== Isoleucine supplementation of bovine mammary epithelial cells deprived of essential amino acids ==

Primary bovine mammary epithelial cells were serum-starved overnight and then cultured for 6 hours in DMEM-F12 lacking all essential amino acids, either alone or with isoleucine restored to 0.42 mM. Isoleucine is a branched-chain essential amino acid that enters cells mainly through the large neutral amino acid transporter it shares with leucine, valine and the aromatic amino acids. Intracellular amino acids were measured by targeted LC-MS/MS.

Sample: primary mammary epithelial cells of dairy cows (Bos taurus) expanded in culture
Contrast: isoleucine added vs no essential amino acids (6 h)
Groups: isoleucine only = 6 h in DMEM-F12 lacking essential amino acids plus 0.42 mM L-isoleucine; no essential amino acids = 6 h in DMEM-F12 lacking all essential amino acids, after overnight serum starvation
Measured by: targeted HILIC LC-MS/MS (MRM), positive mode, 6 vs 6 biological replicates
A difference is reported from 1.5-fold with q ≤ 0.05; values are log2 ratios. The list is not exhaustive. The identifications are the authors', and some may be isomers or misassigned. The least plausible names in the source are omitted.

Of 20 compounds tested, 1 was higher and 1 lower in “isoleucine only” than in “no essential amino acids”.

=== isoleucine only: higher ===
{"compound": "Isoleucine", "log2 fold change": "+4.1", "consistent replicates": "6/6", "q": 0.002}

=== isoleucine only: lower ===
{"name": "Tyrosine", "log2 fold change": -1.0, "consistent replicates": "6/6", "q": 0.0001}

Isoleucine rises strongly in supplemented cells, while tyrosine falls about twofold, consistent with competition for shared uptake. Leucine and isoleucine have the same mass, so their separation relies on chromatography.